Small-molecule composition of mouse lens fiber cells

Lenses were dissected from mice, and the fiber cells that make up the bulk of the lens were separated from the lens epithelium under a microscope and pooled for untargeted metabolomics. Mature lens fiber cells lose their nuclei and organelles and rely largely on glycolysis, osmolytes and antioxidants to stay transparent. Each pool holds fiber cells from four mice of one sex, either exposed to whole-body cigarette smoke from birth for three and a half months or age-matched untreated controls.

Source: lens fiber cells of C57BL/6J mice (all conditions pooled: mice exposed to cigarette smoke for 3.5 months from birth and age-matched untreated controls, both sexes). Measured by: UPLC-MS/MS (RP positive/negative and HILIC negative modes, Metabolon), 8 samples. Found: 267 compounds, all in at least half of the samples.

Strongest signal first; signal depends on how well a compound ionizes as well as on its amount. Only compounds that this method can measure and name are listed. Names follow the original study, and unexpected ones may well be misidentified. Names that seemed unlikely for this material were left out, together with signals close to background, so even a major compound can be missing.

| Compound | Detected in |
| --- | --- |
| Taurine | 8/8 |
| Phosphocholine | 8/8 |
| Glutamic acid | 8/8 |
| myo-Inositol | 8/8 |
| Choline | 8/8 |
| Erythronic acid | 8/8 |
| Lactic acid | 8/8 |
| Arabonic acid or Xylonic acid | 8/8 |
| Carnitine | 8/8 |
| CAR 2:0 | 8/8 |
| Proline | 8/8 |
| Glutathione | 8/8 |
| Glycerol 3-phosphate | 8/8 |
| 5-Aminovaleric acid betaine | 8/8 |
| Glycerophosphocholine | 8/8 |
| Threonic acid | 8/8 |
| Glutamine | 8/8 |
| Succinic acid | 8/8 |
| Leucine | 8/8 |
| Phenylalanine | 8/8 |
| PC 16:0_18:1 | 8/8 |
| Arginine | 8/8 |
| PC 16:0_16:1 | 8/8 |
| Methionine | 8/8 |
| PC 16:0_16:0 | 8/8 |
| Ribonic acid | 8/8 |
| Isoleucine | 8/8 |
| Creatine | 8/8 |
| Valine | 8/8 |
| PC 14:0_16:0 | 8/8 |
| Oleic acid or Vaccenic acid | 8/8 |
| Alanine | 8/8 |
| Pyroglutamic acid | 8/8 |
| PE P-18:1/18:1 | 8/8 |
| Tyrosine | 8/8 |
| Mannonic acid | 8/8 |
| Lysine | 8/8 |
| Malic acid | 8/8 |
| CAR 18:1 | 8/8 |
| Threonine | 8/8 |
| PE 18:1_18:1 | 8/8 |
| Serine | 8/8 |
| Glycerophosphoethanolamine | 8/8 |
| PS 18:1_18:1 | 8/8 |
| Mannitol or Sorbitol | 8/8 |
| ATP | 8/8 |
| Ergothioneine | 8/8 |
| Gulonic acid | 8/8 |
| Glutathione disulfide | 8/8 |
| Aspartic acid | 8/8 |
| Orotidine | 8/8 |
| PC 16:1_18:1 | 8/8 |
| CAR 18:0 | 8/8 |
| Xanthine | 8/8 |
| SM 34:1;O2 | 8/8 |
| CAR 20:4 | 8/8 |
| 2-Oxoglutaric acid | 8/8 |
| Tryptophan | 8/8 |
| Fructose | 8/8 |
| MG 16:0 | 8/8 |
| Acetylphosphate | 8/8 |
| Adenosine 3',5'-diphosphate | 8/8 |
| PC 18:1_18:1 | 8/8 |
| CDP-ethanolamine | 8/8 |
| PE P-16:0/18:1 | 8/8 |
| Phosphoethanolamine | 8/8 |
| SM 18:1;O2/24:1 or SM 18:2;O2/24:0 | 8/8 |
| CAR 4:0 | 8/8 |
| PE 16:1_18:1 | 8/8 |
| PS 18:0_18:1 | 8/8 |
| Histidine | 8/8 |
| UDP-glucose | 8/8 |
| CAR 3:0 | 8/8 |
| NAD+ | 8/8 |
| UDP-N-acetylglucosamine or UDP-N-acetylgalactosamine | 8/8 |
| SM 42:3;O2 | 8/8 |
| PE 16:0_18:1 | 8/8 |
| AMP | 8/8 |
| PE P-16:0/18:2 | 8/8 |
| CAR 20:1 | 8/8 |
| Asparagine | 8/8 |
| UTP | 8/8 |
| N-Acetylaspartic acid | 8/8 |
| CAR 16:0 | 8/8 |
| Cholesterol | 8/8 |
| Glycine | 8/8 |
| PS 16:0_18:1 | 8/8 |
| Ascorbic acid | 8/8 |
| Cysteine | 8/8 |
| N-Acetylthreonine | 8/8 |
| Pipecolic acid | 8/8 |
| Deoxycarnitine | 8/8 |
| Sedoheptulose 7-phosphate | 8/8 |
| CAR 20:3 | 8/8 |
| Ribulonic acid or Xylulonic acid or Lyxonic acid | 8/8 |
| Methyl phosphate | 8/8 |
| Thioproline | 8/8 |
| CDP-choline | 8/8 |
| SM 18:1;O2/22:1 or SM 18:2;O2/22:0 or SM 16:1;O2/24:1 | 8/8 |
| Nicotinamide | 8/8 |
| Hypotaurine | 8/8 |
| LPE P-18:1 | 8/8 |
| SM 18:1;O2/18:0 | 8/8 |
| Hypoxanthine | 8/8 |
| Glycerophosphoglycerol | 8/8 |
| LPC 18:1 | 8/8 |
| PS 16:0_18:2 | 8/8 |
| GTP | 8/8 |
| SM 18:2;O2/16:0 or SM 18:1;O2/16:1 | 8/8 |
| FA 20:1 | 8/8 |
| N-Acetylserine | 8/8 |
| Pyruvic acid | 8/8 |
| UDP-galactose | 8/8 |
| N6-Methyllysine | 8/8 |
| beta-Citrylglutamic acid | 8/8 |
| CAR 16:1 | 8/8 |
| Fumaric acid | 8/8 |
| 3-Hydroxyisovalerylcarnitine | 8/8 |
| PE 18:0_18:1 | 8/8 |
| Pantothenic acid | 8/8 |
| UDP | 8/8 |
| NADH | 8/8 |
| PC 16:0_18:0 | 8/8 |
| Arachidonic acid | 8/8 |
| Oleoyl ethanolamide | 8/8 |
| PE P-18:0/18:1 | 8/8 |
| CTP | 8/8 |
| SM 18:1;O2/18:1 or SM 18:2;O2/18:0 | 8/8 |
| CAR 18:2 | 8/8 |
| LPS 18:1 | 8/8 |
| Sedoheptulose | 8/8 |
| Galactosylhydroxylysine | 8/8 |
| beta-Alanine | 8/8 |
| Carbamoylaspartic acid | 8/8 |
| PE 18:1_22:6 | 8/8 |
| Inosine | 8/8 |
| N6,N6,N6-Trimethyllysine | 8/8 |
| CAR 20:2 | 8/8 |
| N-Acetyltaurine | 8/8 |
| CAR 4:0;OH | 8/8 |
| CAR 5:0 | 8/8 |
| 5'-Methylthioadenosine | 8/8 |
| SM 38:2;O2 | 8/8 |
| Docosahexaenoic acid | 8/8 |
| FA 22:1 | 8/8 |
| Dihydroorotic acid | 8/8 |
| CMP-N-acetylneuraminic acid | 8/8 |
| LPE 18:1 | 8/8 |
| CAR 14:0 | 8/8 |
| 2-Aminoadipic acid | 8/8 |
| S-(1,2-Dicarboxyethyl)glutathione | 8/8 |
| 2-O-Methylascorbic acid | 8/8 |
| Guanine | 8/8 |
| Cytidine | 8/8 |
| PC P-16:0/18:1 | 8/8 |
| N-Acetylarginine | 8/8 |
| SM 18:1;O2/14:0 or SM 16:1;O2/16:0 | 8/8 |
| Stearoyl ethanolamide | 8/8 |
| 3-Phosphoglyceric acid | 8/8 |
| SM 40:3;O2 | 8/8 |
| N6-Acetyllysine | 8/8 |
| SM 18:0;O2/16:0 | 8/8 |
| MG 18:1 | 8/8 |
| LPC 16:1 | 8/8 |
| N-Oleoyl taurine | 8/8 |
| Cystathionine | 8/8 |
| N2-Acetyllysine | 8/8 |
| CoA-glutathione | 8/8 |
| 4-Hydroxyphenyllactic acid | 8/8 |
| CMP | 8/8 |
| S-Adenosylhomocysteine | 8/8 |
| IMP | 8/8 |
| CDP | 8/8 |
| 2,3-Dihydroxy-5-methylthio-4-pentenoic acid | 8/8 |
| Cys-Gly | 8/8 |
| Phosphocreatine | 8/8 |
| PE 16:0_22:6 | 8/8 |
| CAR 24:1 | 8/8 |
| LPE P-16:0 | 8/8 |
| LPE 16:0 | 8/8 |
| S-Methylglutathione | 8/8 |
| 1-Carboxyethylvaline | 8/8 |
| N-Palmitoyltaurine | 8/8 |
| Palmitoylethanolamide | 8/8 |
| LPG 18:1 | 8/8 |
| Desmosterol | 8/8 |
| Carnosine | 8/8 |
| Spermidine | 8/8 |
| Succinylcarnitine | 8/8 |
| CAR 6:0;OH | 8/8 |
| 1-Carboxyethylphenylalanine | 8/8 |
| 2-Hydroxyglutaric acid | 8/8 |
| Cysteine-glutathione disulfide | 8/8 |
| PE 18:0_22:6 | 8/8 |
| Xanthosine | 8/8 |
| Mead acid | 8/8 |
| C-Glycosyltryptophan | 8/8 |
| N-Acetylcysteine | 8/8 |
| FA 20:2 | 8/8 |
| gamma-Glu-Glu | 8/8 |
| Glycerophosphoserine | 8/8 |
| FA 22:2 | 8/8 |
| NMN | 8/8 |
| Deoxycytidine | 8/8 |
| Argininosuccinic acid | 8/8 |
| N-Stearoyltaurine | 8/8 |
| N5-Acetylornithine | 8/8 |
| Coenzyme A | 8/8 |
| UMP | 8/8 |
| LPE P-18:0 | 8/8 |
| PC P-16:0/16:0 | 8/8 |
| CAR 18:3 | 8/8 |
| Phosphoenolpyruvic acid | 8/8 |
| Phenyllactic acid | 8/8 |
| Indolelactic acid | 8/8 |
| Thymidine | 8/8 |
| 1-Carboxyethylleucine | 8/8 |
| Deoxyuridine | 8/8 |
| Guanidinoethyl sulfonate | 8/8 |
| CAR 20:0 | 8/8 |
| PC P-16:0/16:1 | 7/8 |
| FA 22:5 | 8/8 |
| LPS 18:0 | 8/8 |
| PRPP | 8/8 |
| 2-Hydroxyisocaproic acid | 8/8 |
| CAR 14:1 | 8/8 |
| UDP-glucuronic acid | 8/8 |
| LPI 18:1 | 8/8 |
| Erythritol | 8/8 |
| 1-Carboxyethyltyrosine | 8/8 |
| Nicotinamide N-oxide | 8/8 |
| S-Adenosylmethionine | 8/8 |
| N-Acetylmethionine | 8/8 |
| 1-Methyladenosine | 8/8 |
| PE 16:0_16:0 | 8/8 |
| N-Acetylglucosamine 6-phosphate | 8/8 |
| Thiamine | 8/8 |
| CAR 26:1 | 8/8 |
| Argininic acid | 8/8 |
| PC 14:0_20:4 | 8/8 |
| Heptanoic acid | 6/8 |
| PG 18:0_18:1 | 8/8 |
| SM 32:2;O2 | 8/8 |
| LPI 20:4 | 8/8 |
| Succinyladenosine | 8/8 |
| Thiamine pyrophosphate | 8/8 |
| Pyrraline | 8/8 |
| Ophthalmic acid | 8/8 |
| 2-Aminooctanoic acid | 8/8 |
| CAR 24:0 | 8/8 |
| Nicotinamide riboside | 8/8 |
| 1-Carboxyethylisoleucine | 8/8 |
| LPS 16:0 | 8/8 |
| LPE 18:0 | 8/8 |
| GDP-fucose | 8/8 |
| Thymine | 8/8 |
| Homocitrulline | 7/8 |
| N-Acetylaspartylglutamic acid | 8/8 |
| 3-Hydroxyhexanoylcarnitine | 6/8 |
| gamma-Glu-Cys | 7/8 |
| MG 20:4 | 5/8 |
| gamma-Glu-Leu | 7/8 |
| Cer 18:1;O2/16:0 | 5/8 |
| FAD | 8/8 |
| 3-Methoxytyrosine | 6/8 |
| gamma-Glu-Trp | 5/8 |
| gamma-Glu-Phe | 7/8 |

Taurine, phosphocholine, glutamate, myo-inositol and choline head the list; taurine and myo-inositol are major lens osmolytes. Glutathione is prominent, with a smaller share of its disulfide, reflecting the lens's strong reduced-thiol antioxidant system. Sugar acids such as erythronic, threonic and arabonic or xylonic acid also rank high, and several of these can arise from ascorbate breakdown.